## Stachyose

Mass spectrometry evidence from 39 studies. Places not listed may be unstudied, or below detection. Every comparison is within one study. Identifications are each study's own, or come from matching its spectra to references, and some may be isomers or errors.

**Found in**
  feces (Mus musculus); 5 studies
  cecal contents (Mus musculus); 2 studies
  grain (Oryza sativa); 2 studies
  leaf (Amaranthus caudatus); 1 study
  seed (Amaranthus caudatus); 1 study
  leaf (Amaranthus cruentus); 1 study
  seed (Amaranthus cruentus); 1 study
  leaf (Amaranthus hypochondriacus); 1 study
  seed (Amaranthus hypochondriacus); 1 study
  root (Cucurbita pepo); 1 study
  intestinal contents (Cyprinus carpio); 1 study
  ileal contents (Gallus gallus); 1 study
  cecal contents (Gallus gallus); 1 study
  feces (Gallus gallus); 1 study
  root (Glycine max); 1 study
  seed (Glycine max); 1 study
  feces (Homo sapiens); 1 study
  root (Medicago sativa); 1 study
  seed (Medicago truncatula); 1 study
  intestinal contents (Micropterus salmoides); 1 study
  root (Monochasma savatieri); 1 study
  colon contents (Mus musculus); 1 study
  colonic contents (Mus musculus); 1 study
  small intestinal content (Mus musculus); 1 study
  pod (Phaseolus vulgaris); 1 study
  intestinal contents (Rattus norvegicus); 1 study
  feces (Sus scrofa); 1 study
  jejunal contents (Sus scrofa); 1 study
  feces (Taeniopygia guttata); 1 study
  seed (Vicia faba); 1 study
  fermented mung bean sour liquid (microbial community with Vigna radiata); 1 study
  pasture forage (microbial community); 1 study
  supragingival dental plaque (microbial community with Homo sapiens); 1 study
  rhizosphere soil (microbial community with Glycine max); 1 study

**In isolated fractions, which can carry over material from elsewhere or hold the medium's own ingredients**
  biological soil crust, soil water (microbial community); 1 study

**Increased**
  70 vs 30 days after pollination, in embryos of developing Juglans mandshurica fruit: 6.2x (n=3)
  90 vs 30 days after pollination, in embryos of developing Juglans mandshurica fruit: 100x (n=3)
  Yulin Tong Bu formula vs no treatment, both in PCOS model mice, in feces of female C57BL/6 mice: 35x (n=6)
  October (5 °C soil, cold acclimation) vs September (20 °C soil), cv. Blue Moon, in roots of field-grown Medicago sativa (alfalfa) on saline-alkali soil: 27x (n=4)
  October (5 °C soil, cold acclimation) vs September (20 °C soil), cv. Zhaodong, in roots of field-grown Medicago sativa (alfalfa) on saline-alkali soil: 71x (n=4)
  cv. Zhaodong vs cv. Blue Moon, October (5 °C soil), in roots of field-grown Medicago sativa (alfalfa) on saline-alkali soil: 3.6x (n=4)
  hydrogen-rich water vs water, both with 200 mM NaCl (1 day), in roots of Cucurbita pepo cv. Xinhu 105 seedlings: 1.9x (n=3)
  45 vs 30 days after anthesis, grain cultivar QiDou No.2, in developing seeds of Vicia faba: 1100x (n=6)
  45 vs 30 days after anthesis, vegetable cultivar TongCanXian No.7, in developing seeds of Vicia faba: 1600x (n=6)
  high-protein low-oil substitution line vs Suinong14, in seeds of Glycine max at late maturity (100 days): 68x (n=6)
  ethephon (200 ppm) vs water spray, in shoot apices of the main stem of melon (Cucumis melo cv. Yangjiaocui-QX) plants: 1.6x (n=3)

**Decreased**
  bacterial colonization vs germ-free, at 9 weeks, in feces of gnotobiotic C57BL/6J mice: 60x (n=4)
  bacteria plus yeast colonization vs germ-free, at 9 weeks, in feces of gnotobiotic C57BL/6J mice: 89x (n=4)
  bacteria plus yeasts vs yeasts alone, at 4 weeks, in feces of gnotobiotic C57BL/6J mice: 27x (n=3)
  PCOS model (high-fat diet + DHEA) vs normal chow + vehicle, in feces of female C57BL/6 mice: 10x (n=5)
  12 h vs 1 h of fermentation, in mung bean sour liquid, a traditionally fermented food: 6.9x (n=6)
  24 h vs 1 h of fermentation, in mung bean sour liquid, a traditionally fermented food: 8.1x (n=6)
  black rice varieties vs red rice varieties, in mature unmilled grains of Asian rice (Oryza sativa) varieties: 1.5x (n=24)
  hd4 mutant vs wild type, in dehusked grain of Hassawi red rice (Oryza sativa): 2.2x (n=3)
  multiplex Hd2/Hd4/Hd5/GS3/GN1a/Sd1 mutant vs wild type, in dehusked grain of Hassawi red rice (Oryza sativa): 3x (n=3)
  cultivar Emerald Tassels vs Coral Fountain, in leaves of 2-month-old greenhouse-grown Amaranthus caudatus plants: 2x (n=3)
  200 mM NaCl vs water (1 day), in roots of Cucurbita pepo cv. Xinhu 105 seedlings: 3.6x (n=3)
  vegetable cultivar TongCanXian No.7 vs grain cultivar QiDou No.2, both at 30 days after anthesis, in developing seeds of Vicia faba: 11x (n=6)
  vegetable cultivar TongCanXian No.7 vs grain cultivar QiDou No.2, both at 45 days after anthesis, in developing seeds of Vicia faba: 5.1x (n=6)